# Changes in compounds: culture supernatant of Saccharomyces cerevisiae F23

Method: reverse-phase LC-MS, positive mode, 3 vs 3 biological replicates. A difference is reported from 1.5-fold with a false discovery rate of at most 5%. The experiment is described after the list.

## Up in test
Metabolite,Fold change,Consistent replicates
NAD+,27-fold,3/3
Citrulline,14-fold,3/3
Ornithine,11-fold,3/3
Leu-Arg,2.6-fold,3/3
Phytosphingosine,2-fold,3/3
Tyr-Leu,1.9-fold,3/3

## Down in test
Name,Fold change,Consistent replicates
Adenine,37-fold,3/3
Arginine,13-fold,3/3
Phe-Val,4.3-fold,3/3
Pro-Asn,3.3-fold,3/3
Tyr-Asp,2.9-fold,3/3
gamma-Glu-Val,2.3-fold,3/3
Ala-Leu,2.3-fold,3/3
gamma-Glu-Leu,2.2-fold,3/3
Leu-Met,2.1-fold,3/3
Tyr-Thr,2-fold,3/3
Asn-Ile,1.9-fold,3/3
Val-Val,1.9-fold,3/3
Tyr-Ala,1.8-fold,3/3
Phe-Thr,1.7-fold,3/3
Leu-Thr,1.7-fold,3/3

The comparison: Weissella confusa-conditioned medium vs fresh YPDM. Yeast strain F23 was grown either in fresh YPDM or in YPDM first fermented by the lactic acid bacterium Weissella confusa AR1038 and then filtered free of bacteria. Culture supernatants were compared by untargeted LC-MS in positive ion mode. Many lactic acid bacteria break down arginine to citrulline and ornithine through the arginine deiminase pathway.

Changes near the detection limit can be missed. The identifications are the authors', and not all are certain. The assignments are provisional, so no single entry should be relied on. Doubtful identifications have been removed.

Arginine is lower and citrulline and ornithine are higher, matching bacterial arginine breakdown. Much of this shift was already present in the conditioned medium before the yeast grew, so it reflects the bacterium more than a yeast response. Several peptone-derived dipeptides are modestly lower, consistent with their use by the two organisms in sequence.